== Small molecules in leaves of cigar tobacco (Nicotiana tabacum 'Haiyan 101') grown in complete Hoagland's solution, negative-mode LC-MS ==

Cigar tobacco plants of the cultivar Haiyan 101 were grown on standard Hoagland's nutrient solution. At flower budding, the seventh leaf from the base was harvested and its midrib removed. The tissue was frozen, ground and extracted in cold aqueous methanol, then surveyed by untargeted reverse-phase liquid chromatography–mass spectrometry in negative ion mode. These plants are the well-nourished reference for a calcium and magnesium deprivation experiment.

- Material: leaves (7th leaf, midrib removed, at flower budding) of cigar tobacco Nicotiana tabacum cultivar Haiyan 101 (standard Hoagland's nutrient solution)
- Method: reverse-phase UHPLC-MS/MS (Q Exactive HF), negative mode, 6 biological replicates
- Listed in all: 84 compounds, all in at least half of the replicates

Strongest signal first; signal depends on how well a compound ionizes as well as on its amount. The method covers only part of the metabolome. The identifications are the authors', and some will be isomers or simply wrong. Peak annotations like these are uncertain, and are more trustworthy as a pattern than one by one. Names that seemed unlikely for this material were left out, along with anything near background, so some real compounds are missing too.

rank	name
1	Malic acid
2	Citric acid
3	Threonic acid
4	Quinic acid
5	2-Isopropylmalic acid
6	LPA 18:3
7	Kaempferol 3-O-rutinoside
8	Succinic acid
9	LPG 16:0
10	9,10,13-TriHOME
11	LPA 16:0
12	DGMG 18:3
13	Glyceric acid
14	Gluconic acid
15	LPI 18:2
16	p-Coumaroylquinic acid
17	LPI 16:0
18	trans-Aconitic acid
19	LPG 18:2
20	PG 16:1_18:3
21	Aspartic acid
22	Val-Val
23	FA 18:2;O
24	DGDG 18:3_18:3
25	MGMG 18:3
26	Uridine
27	12-Hydroxyjasmonic acid glucoside
28	LPE 16:0
29	LPE 18:3
30	Glutamine
31	Caffeic acid hexoside
32	Glycerophosphoinositol
33	LPE 18:2
34	13-OxoODE
35	Tryptophan
36	Fumaric acid
37	PG 16:1_18:2
38	Caffeic acid
39	3-Methyl-2-oxovaleric acid
40	Ser-Leu
41	Arabinose
42	Phenylalanine
43	PA 16:0_18:3
44	3,13-Di-O-beta-D-glucopyranosylgeranyllinalool
45	3-O-Feruloylquinic acid
46	Galacturonic acid
47	PA 18:2_18:2
48	PA 18:2_18:3
49	Ala-Leu
50	Jasmonoylisoleucine
51	Shikimic acid
52	Stearic acid
53	Phe-Asn
54	Guanosine
55	PE 18:2_18:3
56	3-Hydroxy-beta-ionone
57	PE 18:2_18:2
58	Gly-Leu
59	Palmitoleic acid
60	Adenosine 2',3'-cyclic phosphate
61	UMP
62	Phe-Val
63	Ser-Phe
64	12-Sulfooxy-9,10-dihydrojasmonic acid
65	UDP-N-acetylglucosamine
66	Pipecolic acid
67	Tyr-Leu
68	Glu-Val
69	Gly-Phe
70	Thymidine
71	N6-Acetyllysine
72	Ornithine
73	Ascorbic acid
74	Glu-Asp
75	Glu-Tyr
76	Isochlorogenic acid B
77	GMP
78	Naringenin chalcone
79	Phe-Asp
80	Xanthine
81	gamma-Glu-Ile
82	Phe-Thr
83	Glu-Glu
84	Asp-Val

Tricarboxylic acid cycle acids such as malate and citrate lead the list, followed by threonic acid and quinic acid, the latter a precursor-related compound of the phenylpropanoid-rich tobacco leaf. Many of the lipid signals are lysophospholipids and galactolipid fragments carrying 18:3 chains, which is typical of chloroplast membranes. Lysolipids can partly arise from membrane breakdown during handling, so their levels should be read with that in mind.